Title: Metabolites in mouse induced renal tubular epithelial cells profiled by GC-MS

Induced renal tubular epithelial cells (iRECs) are made by forcing mouse embryonic fibroblasts to express four kidney transcription factors (Hnf1b, Hnf4a, Emx2 and Pax8), then sorting cells that switch on a kidney-specific reporter. Untreated iRECs were extracted in cold methanol and their polar metabolites profiled by untargeted gas chromatography-mass spectrometry, with blank-plate signals subtracted.

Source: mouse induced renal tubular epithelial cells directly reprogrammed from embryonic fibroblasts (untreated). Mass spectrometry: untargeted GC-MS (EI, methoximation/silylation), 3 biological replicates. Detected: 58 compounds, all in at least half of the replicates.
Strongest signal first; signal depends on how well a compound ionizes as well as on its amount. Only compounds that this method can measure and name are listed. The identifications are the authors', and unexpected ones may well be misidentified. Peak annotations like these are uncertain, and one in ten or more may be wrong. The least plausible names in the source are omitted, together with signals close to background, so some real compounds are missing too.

molecule,found_in
myo-Inositol,3/3
Lactic acid,3/3
Glycerol 1-phosphate,3/3
Glutamic acid,3/3
Glutamine,3/3
Alanine,3/3
Citric acid,3/3
Taurine,3/3
Threonine,3/3
Malic acid,3/3
Tyrosine,3/3
Serine,3/3
Aminomalonic acid,3/3
beta-Alanine,3/3
AMP,3/3
Putrescine,3/3
Cholesterol,3/3
UMP,3/3
Proline,3/3
Phenylalanine,3/3
Lysine,3/3
GABA,3/3
Spermidine,3/3
Isoleucine,3/3
Valine,3/3
Aspartic acid,3/3
Cys-Gly,3/3
Creatinine,3/3
Pantothenic acid,3/3
6-Phosphogluconic acid,3/3
Tryptophan,3/3
Gluconic acid,3/3
Fumaric acid,3/3
Threitol,3/3
Methionine,3/3
3-Phosphoglyceric acid,3/3
Glucose 6-phosphate,3/3
Desmosterol,3/3
Asparagine,3/3
2-Oxoglutaric acid,2/3
trans-4-Hydroxyproline,3/3
Urea,2/3
Threonic acid,3/3
Dihydroxyacetone phosphate,3/3
5'-Methylthioadenosine,3/3
Ribose,3/3
3-Hydroxybutyric acid,3/3
Pyrophosphate,3/3
Adenine,3/3
Ribose 5-phosphate,3/3
Cysteine,3/3
5-Aminopentanoic acid,3/3
Ketoleucine,3/3
Glycerol 2-phosphate,3/3
Pyridoxine,3/3
1-Methylnicotinamide,2/3
3-Methyl-2-oxobutanoic acid,2/3
Homoserine,3/3

Alongside myo-inositol, lactic acid ranks near the top, consistent with glycolytic cells in high-glucose medium. Glycerol 1-phosphate, glutamate, glutamine and alanine are also prominent.